# Free polyunsaturated fatty acids and oxylipins in vehicle-treated mouse EO771 breast cancer cells

EO771 is a mammary adenocarcinoma cell line from C57BL/6 mice that is widely used to model breast cancer. These cells were cultured with DMSO for two days as the vehicle control for treatment with palmitoleic acid, a fatty acid released by tumour-adjacent fat cells. Cell extracts were measured with a targeted LC-MS/MS panel for polyunsaturated fatty acids and the oxygenated signalling lipids (oxylipins) derived from them.

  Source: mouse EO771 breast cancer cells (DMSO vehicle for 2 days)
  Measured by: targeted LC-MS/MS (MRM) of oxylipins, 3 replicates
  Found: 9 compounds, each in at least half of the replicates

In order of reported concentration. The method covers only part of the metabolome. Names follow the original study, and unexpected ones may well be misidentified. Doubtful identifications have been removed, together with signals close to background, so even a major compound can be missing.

rank,molecule
1,Arachidonic acid
2,Docosahexaenoic acid
3,9-HODE
4,15(S)-HETE
5,Prostaglandin E2
6,12(S)-HETE
7,Prostaglandin F2alpha
8,Coriolic acid
9,LTB4

The free fatty acids arachidonic acid and docosahexaenoic acid lead the panel by a wide margin. The oxylipins are much lower, including cyclooxygenase-derived prostaglandins E2 and F2alpha, lipoxygenase-derived 12- and 15-HETE, and the linoleic acid-derived hydroxy acids 9-HODE and coriolic acid (13-HODE). Leukotriene B4 was only barely detected.